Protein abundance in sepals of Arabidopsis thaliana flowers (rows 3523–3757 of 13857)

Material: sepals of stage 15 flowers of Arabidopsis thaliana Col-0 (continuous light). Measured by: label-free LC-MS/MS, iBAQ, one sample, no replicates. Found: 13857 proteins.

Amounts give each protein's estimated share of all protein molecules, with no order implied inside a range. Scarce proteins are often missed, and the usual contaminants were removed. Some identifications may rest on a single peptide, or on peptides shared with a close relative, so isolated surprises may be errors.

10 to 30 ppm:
symbol	accession	name
AAE17	F4KBF3	Probable acyl-activating enzyme 17, peroxisomal
ABC1	Q9SBB2	Protein ABC transporter 1, mitochondrial
ABCB26	Q8RY46	ABC transporter B family member 26, chloroplastic
ABCC8	Q8LGU1	ABC transporter C family member 8
ABH1	Q9SIU2	Nuclear cap-binding protein subunit 1
ACA2	O81108	Calcium-transporting ATPase 2, plasma membrane-type
ACCT1	Q9FIK7	Acetyl-CoA acetyltransferase 1
AGT3	Q94AL9	Alanine--glyoxylate aminotransferase 2 homolog 2, mitochondrial
AKHSDH1	Q9SA18	Bifunctional aspartokinase/homoserine dehydrogenase 1, chloroplastic
ALB3	Q8LBP4	Inner membrane protein ALBINO3, chloroplastic
ALB4	Q9FYL3	ALBINO3-like protein 1, chloroplastic
AMC1	Q7XJE6	Metacaspase-1
ANN3	Q9SE45	Annexin D3
AOC2	Q9LS02	Allene oxide cyclase 2, chloroplastic
APG3	Q8RX79	Peptide chain release factor APG3, chloroplastic
APL2	P55230	Glucose-1-phosphate adenylyltransferase large subunit 2, chloroplastic
APY1	Q9SQG2	Apyrase 1
ARL8C	Q8W4C8	ADP-ribosylation factor-like protein 8c
At1g01725	AT1G01725	Uncharacterized protein
At1g03030	AT1G03030	(thale cress) hypothetical protein
At1g04670	AT1G04670	Uncharacterized protein
At1g05720	AT1G05720	Selenoprotein F
At1g17620	AT1G17620	(thale cress) hypothetical protein
At1g24610	AT1G24610	(thale cress) hypothetical protein
At1g26460	Q9FZD1	Pentatricopeptide repeat-containing protein At1g26460, mitochondrial
At1g28150	Q9FZ89	UPF0426 protein At1g28150, chloroplastic
At1g28350	F4HWL4	Tyrosine--tRNA ligase 2, cytoplasmic
At1g29370	AT1G29370	GBF-interacting protein 1 N-terminal domain-containing protein
At1g29530	AT1G29530	At1g29530
At1g30320	AT1G30320	Remorin family protein
At1g30540	AT1G30540	N-acetyl-D-glucosamine kinase
At1g42480	AT1G42480	TLR4 regulator/MIR-interacting MSAP protein
AT1G51805	AT1G51805	
At1g53760	AT1G53760	(thale cress) hypothetical protein
At1g73650	AT1G73650	Steroid 5-alpha reductase C-terminal domain-containing protein
At1g74640	AT1G74640	Alpha/beta-Hydrolases superfamily protein
At1g77122	AT1G77122	At1g77122
At2g20940	AT2G20940	DUF1279 domain-containing protein
At2g25310	AT2G25310	ER membrane protein complex subunit-like protein (DUF2012)
At2g32450	Q8S8L9	Uncharacterized TPR repeat-containing protein At2g32450
At2g32600	AT2G32600	At2g32600/T26B15.16
At2g34970	AT2G34970	Translation initiation factor eIF2B subunit epsilon
At2g38000	AT2G38000	Chaperone protein dnaJ-like protein
At2g38090	AT2G38090	Duplicated homeodomain-like superfamily protein
At2g39270	Q84JF7	Probable adenylate kinase 6, chloroplastic
At2g42770	AT2G42770	Expressed protein
At2g43180	AT2G43180	Phosphoenolpyruvate carboxylase family protein
At2g44870	AT2G44870	Expressed protein
At2g47850	Q84W91	Zinc finger CCCH domain-containing protein 32
At3g01630	AT3G01630	Uncharacterized protein At3g01630
At3g01660	AT3G01660	At3g01660
At3g02900	AT3G02900	Low-density receptor-like protein
At3g07300	AT3G07300	Translation initiation factor eIF2B subunit beta
At3g13060	AT3G13060	YTH domain-containing family protein
At3g17770	AT3G17770	At3g17770
At3g22290	AT3G22290	Endoplasmic reticulum vesicle transporter protein
At3g30841	AT3G30841	Metalloenzyme domain-containing protein
At3g45190	AT3G45190	SIT4 phosphatase-associated family protein
At3g50280	Q9SND9	Uncharacterized acetyltransferase At3g50280
At3g50520	Q9SCS3	Phosphoglycerate mutase-like protein 4
At3g51660	AT3G51660	LS1-like protein
At3g52470	AT3G52470	(thale cress) hypothetical protein
At3g57990	AT3G57990	Uncharacterized protein
At3g59500	AT3G59500	Integral membrane HRF1 family protein
At3g62560	AT3G62560	small monomeric GTPase
AT3G62840	AT3G62840	
At4g01883	AT4G01883	Coenzyme Q-binding protein COQ10 START domain-containing protein
At4g13230	Q8LFD5	Uncharacterized protein At4g13230
At4g13350	AT4G13350	Uncharacterized protein AT4g13350
At4g13500	AT4G13500	At4g13500
At4g16180	AT4G16180	Uncharacterized protein
At4g20930	Q9SUC0	Probable 3-hydroxyisobutyrate dehydrogenase, mitochondrial
At4g21110	AT4G21110	AT4g21110/F7J7_50
At4g23760	AT4G23760	CHCH domain-containing protein
At4g32130	Q8VY97	ER membrane protein complex subunit 7 homolog
At4g35905	AT4G35905	Protein preY, mitochondrial
At4g36440	AT4G36440	G-protein coupled receptor
At4g37210	AT4G37210	Tetratricopeptide SHNi-TPR domain-containing protein
At5g03370	AT5G03370	acylphosphatase
AT5G05480	AT5G05480	
AT5G06260	AT5G06260	
At5g06660	AT5G06660	Calcium load-activated calcium channel
At5g15610	AT5G15610	Uncharacterized protein At5g15610
At5g16010	AT5G16010	3-oxo-5-alpha-steroid 4-dehydrogenase family protein
At5g18200	Q9FK51	ADP-glucose phosphorylase
At5g18400	Q8L7Z3	Anamorsin homolog
At5g21950	AT5G21950	Alpha/beta-Hydrolases superfamily protein
At5g24460	AT5G24460	Uncharacterized protein
At5g25940	AT5G25940	Nodulin-like protein
At5g27450	P46086	Mevalonate kinase
At5g27560	AT5G27560	DUF1995 domain protein, putative (DUF1995)
At5g28740	AT5G28740	Uncharacterized protein
AT5G42150	AT5G42150	
At5g42220	AT5G42220	AT5g42220/K5J14_2
At5g42470	AT5G42470	BRISC and BRCA1-A complex member 2
At5g47570	Q9FGK0	NADH dehydrogenase [ubiquinone] 1 beta subcomplex subunit 8, mitochondrial
At5g52320	AT5G52320	CYP96A4
At5g52410	AT5G52410	Oxidoreductase/transition metal ion-binding protein
At5g61240	AT5G61240	Cf-5 disease resistance protein-like
At5g66550	AT5G66550	Maf-like protein
ATG16	Q6NNP0	Autophagy-related protein 16
ATP1	Q9LU63	Probable pterin-4-alpha-carbinolamine dehydratase, chloroplastic
BAG4	Q8RX71	BAG family molecular chaperone regulator 4
BGLU10	Q93ZI4	Beta-glucosidase 10
BHP	Q93Z30	Serine/threonine-protein kinase 12
BIG3	Q9LPC5	Brefeldin A-inhibited guanine nucleotide-exchange protein 3
BSK5	Q9FIL1	Serine/threonine-protein kinase BSK5
CABIN1	F4JV59	Calcineurin-binding protein 1
CAD4	P48523	Cinnamyl alcohol dehydrogenase 4
CAND7	F4JY11	Protein CANDIDATE G-PROTEIN COUPLED RECEPTOR 7
CAS1	P38605	Cycloartenol synthase
CBP60E	F4IPM3	Calmodulin-binding protein 60 E
CBSCBSPB3	Q9LF97	CBS domain-containing protein CBSCBSPB3
CCR4-1	Q8W0Z9	Carbon catabolite repressor protein 4 homolog 1
CLSC5	Q8RWB7	Probable methyltransferase At1g29790
CML42	Q9SVG9	Calcium-binding protein CML42
COAD	Q9ZPV8	Phosphopantetheine adenylyltransferase
COG0212	Q9SRE0	5-formyltetrahydrofolate cyclo-ligase-like protein COG0212
CRRSP48	AT4G20640	
CSN8	P43255	COP9 signalosome complex subunit 8
CWINV3	Q67XZ3	Beta-fructofuranosidase, insoluble isoenzyme CWINV3
CYP71	Q8W4D0	Peptidyl-prolyl cis-trans isomerase CYP71
CYP74A	Q96242	Allene oxide synthase, chloroplastic
CYS2	Q8L5T9	Cysteine proteinase inhibitor 2
DEGP7	Q8RY22	Protease Do-like 7
DJ1F	Q9M1G8	DJ-1 protein homolog F
DPL1	Q9C509	Sphingosine-1-phosphate lyase
DSEL	O49523	Phospholipase A1-IIgamma
EPSIN1	Q8VY07	Clathrin interactor EPSIN 1
EXLB1	O23547	Expansin-like B1
EXO84B	Q9LTB0	Exocyst complex component EXO84B
F3H	Q9S818	Naringenin,2-oxoglutarate 3-dioxygenase
FHY1	Q84VZ1	Flavin mononucleotide hydrolase 1, chloroplatic
FLN2	F4I0K2	Fructokinase-like 2, chloroplastic
FPF1	O23624	Flowering-promoting factor 1
FPS2	Q43315	Farnesyl pyrophosphate synthase 2
GAPCP1	Q9SAJ6	Glyceraldehyde-3-phosphate dehydrogenase GAPCP1, chloroplastic
GAT1	Q9SEU7	Thioredoxin M3, chloroplastic
GB210	F4KHD8	Nuclear pore complex protein GP210
GGPPS1	P34802	Heterodimeric geranylgeranyl pyrophosphate synthase large subunit 1, chloroplastic
GLN1-5	Q8GXW5	Glutamine synthetase cytosolic isozyme 1-5
GMII	Q9LFR0	Alpha-mannosidase 2
GPA1	P18064	Guanine nucleotide-binding protein alpha-1 subunit
GPX8	Q8LBU2	Probable glutathione peroxidase 8
GSTU26	Q9SHH8	Glutathione S-transferase U26
GT-2	Q39117	Trihelix transcription factor GT-2
HDA14	Q941D6	Histone deacetylase 14, chloroplastic
HDT2	Q56WH4	Histone deacetylase HDT2
HISN1A	Q9S762	ATP phosphoribosyltransferase 1, chloroplastic
HY2	Q9SR43	Phytochromobilin:ferredoxin oxidoreductase, chloroplastic
ILA	F4I893	Protein ILITYHIA
IMP1B	Q84VZ6	Mitochondrial ATP-independent inner membrane protease subunit 2
JAR1	Q9SKE2	Jasmonoyl--L-amino acid synthetase JAR1
KAT1	Q8LF48	3-ketoacyl-CoA thiolase 1, peroxisomal
KNAT4	P48001	Homeobox protein knotted-1-like 4
KPHMT1	O82357	3-methyl-2-oxobutanoate hydroxymethyltransferase 1, mitochondrial
LACS2	Q9XIA9	Long chain acyl-CoA synthetase 2
LAMP1	Q7Y228	Probable glutamate carboxypeptidase LAMP1
LCAT3	Q93V61	Phospholipase A(1) LCAT3
LIF2	Q9ASP6	Heterogeneous nuclear ribonucleoprotein Q
LIP5	Q9SZ15	Protein HOMOLOG OF MAMMALIAN LYST-INTERACTING PROTEIN 5
LPAT1	Q8GXU8	1-acyl-sn-glycerol-3-phosphate acyltransferase LPAT1, chloroplastic
LPPG	Q6NLA5	Lipid phosphate phosphatase gamma
LRK10L-2.6	D7SFH9	Protein SUPPRESSOR OF NPR1-1 CONSTITUTIVE 4
LSM4	F4K4E3	Sm-like protein LSM4
MIND1	Q9MBA2	Septum site-determining protein minD homolog, chloroplastic
MLP28	Q9SSK9	MLP-like protein 28
MLP43	Q9SSK5	MLP-like protein 43
MSRA1	Q9FKF7	Peptide methionine sulfoxide reductase A1
NADP-ME1	O82191	NADP-dependent malic enzyme 1
NADP-ME3	Q9XGZ0	NADP-dependent malic enzyme 3
NAGLU	Q9FNA3	Alpha-N-acetylglucosaminidase
NAPRT2	Q84WV8	Nicotinate phosphoribosyltransferase 2
NCER2	Q304B9	Neutral ceramidase 2
NFYB2	Q9FGJ3	Nuclear transcription factor Y subunit B-2
NHL12	Q9SJ54	NDR1/HIN1-like protein 12
NPR5	Q9ZVC2	Regulatory protein NPR5
NPSN13	Q9LRP1	Novel plant SNARE 13
NRPB2	P38420	DNA-directed RNA polymerase II subunit 2
NUP93A	O22224	Nuclear pore complex protein NUP93A
OEP21B	Q9FPG2	Outer envelope pore protein 21B, chloroplastic
PAP8	Q941D3	Probable plastid-lipid-associated protein 8, chloroplastic
PBL11	P43293	Probable serine/threonine-protein kinase PBL11
PDLP3	O22784	Plasmodesmata-located protein 3
PEL1	Q9ZT87	Protein PELOTA 1
PER29	Q9LSP0	Peroxidase 29
PFD1	Q94AF7	Prefoldin subunit 1
PGL2	Q8LG70	Probable 6-phosphogluconolactonase 2
PMD1	Q9LXR8	Peroxisomal and mitochondrial division factor 1
PMI1	Q9C8E6	Protein PLASTID MOVEMENT IMPAIRED 1
PTI11	Q8H1G6	PTI1-like tyrosine-protein kinase 1
PVA22	B9DHD7	Vesicle-associated protein 2-2
PVA42	Q8VYN2	Vesicle-associated protein 4-2
RALFL34	Q9FHA6	Protein RALF-like 34
RBG6	Q9FZ84	Small ribosomal subunit protein mS86
RBX1A	Q940X7	RING-box protein 1a
RER2	Q9C9Z3	Protein RETICULATA-RELATED 2, chloroplastic
RHON1	Q94K75	Rho-N domain-containing protein 1, chloroplastic
RPL10A	Q93VT9	Large ribosomal subunit protein uL16z
RPL36AA	O23290	Large ribosomal subunit protein eL42z/eL42y
RPS11B	O65569	Small ribosomal subunit protein uS17y
RPS21C	Q3E902	Small ribosomal subunit protein eS21y
RPS26C	Q9LYK9	Small ribosomal subunit protein eS26x
RPT4B	Q9MAK9	26S proteasome regulatory subunit S10B homolog B
SAD2	F4IRR2	Importin beta-like SAD2
SCPL46	Q8VY01	Serine carboxypeptidase-like 46
SEC24C	Q9M081	Protein transport protein SEC24 C
SEC5A	Q8S3U9	Exocyst complex component SEC5A
SECE1	O23342	Preprotein translocase subunit SECE1
SH3P1	Q9C865	SH3 domain-containing protein 1
SMD3A	Q9S7E6	Small nuclear ribonucleoprotein SmD3a
SS2	Q9MAC8	Starch synthase 2, chloroplastic/amyloplastic
SSL10	Q4V3D9	Protein STRICTOSIDINE SYNTHASE-LIKE 10
STP9	Q9SX48	Sugar transport protein 9
SUMO2	Q9FLP6	Small ubiquitin-related modifier 2
SVR3	F4K410	Putative elongation factor TypA-like SVR3, chloroplastic
SYNC2	Q9SW95	Asparagine--tRNA ligase, cytoplasmic 2
THA1	Q8RXU4	Low-specificity L-threonine aldolase 1
TIC20-II	O82251	Protein TIC 20-II, chloroplastic
TIM22-2	Q94EH2	Chloroplastic import inner membrane translocase subunit TIM22-2
TOM2A	Q9C5W7	Tobamovirus multiplication protein 2A
TRS120	Q9FY61	Trafficking protein particle complex II-specific subunit 120 homolog
TSBtype2	AT5G38530	
TTM1	Q9C9B9	Inorganic pyrophosphatase TTM1
TUBG1	P38557	Tubulin gamma-1 chain
TYRAAT2	Q9LMR3	Arogenate dehydrogenase 2, chloroplastic
U2AF65B	Q8L716	Splicing factor U2af large subunit B
UBA2A	Q9LES2	UBP1-associated protein 2A
UGT74C1	Q9SKC1	UDP-glycosyltransferase 74C1
UGT85A1	Q9SK82	UDP-glycosyltransferase 85A1
UPL3	Q6WWW4	E3 ubiquitin-protein ligase UPL3
URH2	Q8LAC4	Probable uridine nucleosidase 2
VCL1	Q93VQ0	Protein VACUOLELESS1
VPS53	Q0WQF4	Vacuolar protein sorting-associated protein 53 A
WLIM1	Q94JX5	LIM domain-containing protein WLIM1